Ascorbigen

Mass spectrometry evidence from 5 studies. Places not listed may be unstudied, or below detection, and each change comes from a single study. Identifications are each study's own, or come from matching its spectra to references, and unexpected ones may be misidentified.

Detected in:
* leaf (Arabidopsis thaliana)  1 study
* leaf (Arabidopsis thaliana with Botrytis cinerea)  1 study
* whole plant (Arabidopsis thaliana)  1 study
* fermented vegetable (microbial community with Brassica napus with Allium chrysanthum)  1 study

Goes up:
* fermentation day 5 vs day 0 — Huang Suan fermented vegetable made from young rapeseed pods and Allium chrysanthum — 3.7-fold (n=3)
* fermentation day 10 vs day 0 — Huang Suan fermented vegetable made from young rapeseed pods and Allium chrysanthum — 2.9-fold (n=3)
* fermentation day 15 vs day 0 — Huang Suan fermented vegetable made from young rapeseed pods and Allium chrysanthum — 1.6-fold (n=3)
* med18 mutant vs wild type — leaves of Arabidopsis thaliana Col-0 plants at bolting — 8.7-fold (n=5)

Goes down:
* ino80 mutant vs wild type, 0 h after inoculation — leaves of 5-6-week-old Arabidopsis thaliana plants — 1.6-fold (n=6)
* ino80 mutant vs wild type, 6 h after Botrytis cinerea inoculation — leaves of 5-6-week-old Arabidopsis thaliana plants — 1.9-fold (n=6)
* ino80 mutant vs wild type, 12 h after Botrytis cinerea inoculation — leaves of 5-6-week-old Arabidopsis thaliana plants — 6.8-fold (n=6)
* MeJA (1 h) vs before treatment, in opr3 — leaves of 4-week-old Arabidopsis thaliana plants (Wassilewskija background) — 2.1-fold (n=10)